== Leaf and phloem metabolites of Populus deltoides 'Shalinyang' poplar with and without Asian longhorned beetle feeding ==

Trees of the beetle-resistant poplar cultivar 'Shalinyang' each carried one male and one female Asian longhorned beetle (Anoplophora glabripennis) for 48 hours, or were left without beetles. Leaves and stem phloem were then sampled, the fed tissue at the edge of the feeding area. Extracts were profiled by untargeted negative-mode LC-MS/MS.

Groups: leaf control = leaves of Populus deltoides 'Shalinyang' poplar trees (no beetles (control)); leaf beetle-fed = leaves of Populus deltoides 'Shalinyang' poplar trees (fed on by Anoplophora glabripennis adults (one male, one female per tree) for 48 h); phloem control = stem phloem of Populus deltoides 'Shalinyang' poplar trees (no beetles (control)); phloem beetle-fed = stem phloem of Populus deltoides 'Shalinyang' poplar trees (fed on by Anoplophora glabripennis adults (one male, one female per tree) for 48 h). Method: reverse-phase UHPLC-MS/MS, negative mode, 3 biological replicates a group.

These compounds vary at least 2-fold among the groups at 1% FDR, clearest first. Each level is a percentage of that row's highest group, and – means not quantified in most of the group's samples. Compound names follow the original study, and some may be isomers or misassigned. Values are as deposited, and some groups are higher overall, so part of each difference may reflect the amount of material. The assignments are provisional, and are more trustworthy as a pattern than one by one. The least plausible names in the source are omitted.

LPE 18:3: leaf control = 11, leaf beetle-fed = 100, phloem control = 1, phloem beetle-fed = 10; 12-OPDA: leaf control = 4, leaf beetle-fed = 7, phloem control = 8, phloem beetle-fed = 100; Adenosine: leaf control = 84, leaf beetle-fed = 100, phloem control = 9, phloem beetle-fed = 5; 2-Isopropylmalic acid: leaf control = 100, leaf beetle-fed = 71, phloem control = 7, phloem beetle-fed = 29; Cryptochlorogenic acid: leaf control = 21, leaf beetle-fed = 9, phloem control = 4, phloem beetle-fed = 100; Traumatic acid: leaf control = 100, leaf beetle-fed = 47, phloem control = 8, phloem beetle-fed = 35; 3-Dehydroshikimic acid: leaf control = 100, leaf beetle-fed = 24, phloem control = 9, phloem beetle-fed = 9; Val-Ile: leaf control = 35, leaf beetle-fed = 3, phloem control = 22, phloem beetle-fed = 100; p-Coumaric acid 4-O-glucoside: leaf control = 57, leaf beetle-fed = 100, phloem control = 17, phloem beetle-fed = 11; FA 18:1;O2: leaf control = 19, leaf beetle-fed = 6, phloem control = 19, phloem beetle-fed = 100; Ile-Ile: leaf control = 42, leaf beetle-fed = 8, phloem control = 44, phloem beetle-fed = 100; Val-Val: leaf control = 69, leaf beetle-fed = 6, phloem control = 24, phloem beetle-fed = 100; LPE 18:2: leaf control = 15, leaf beetle-fed = 100, phloem control = 9, phloem beetle-fed = 47; 9,12,13-TriHOME: leaf control = 19, leaf beetle-fed = 12, phloem control = 33, phloem beetle-fed = 100; N-Acetylglutamic acid: leaf control = 100, leaf beetle-fed = 37, phloem control = 12, phloem beetle-fed = 13; Caffeoylquinic acid: leaf control = 100, leaf beetle-fed = 41, phloem control = 30, phloem beetle-fed = 12.
Abscisic acid: leaf control = 17, leaf beetle-fed = 14, phloem control = 44, phloem beetle-fed = 100; Rutin: leaf control = 100, leaf beetle-fed = 35, phloem control = 60, phloem beetle-fed = 18; DGMG 18:3: leaf control = 64, leaf beetle-fed = 100, phloem control = 23, phloem beetle-fed = 18; Arabinose: leaf control = 36, leaf beetle-fed = 100, phloem control = 22, phloem beetle-fed = 38; LPE 16:0: leaf control = 23, leaf beetle-fed = 100, phloem control = 19, phloem beetle-fed = 60; Azelaic acid: leaf control = 24, leaf beetle-fed = 51, phloem control = 34, phloem beetle-fed = 100; 13-HOTrE: leaf control = 32, leaf beetle-fed = 100, phloem control = 29, phloem beetle-fed = 62; 1-O-Feruloyl-beta-D-glucose: leaf control = 28, leaf beetle-fed = 32, phloem control = 100, phloem beetle-fed = 87.

The jasmonate precursor 12-OPDA and cryptochlorogenic acid peak sharply in beetle-fed phloem, and several dipeptides (Val-Val, Ile-Ile, Val-Ile) also peak there. DGMG 18:3 is highest in the two leaf groups, and rutin in leaf control. No mechanical-wounding control was included, so responses to tissue damage cannot be separated from responses specific to the insect.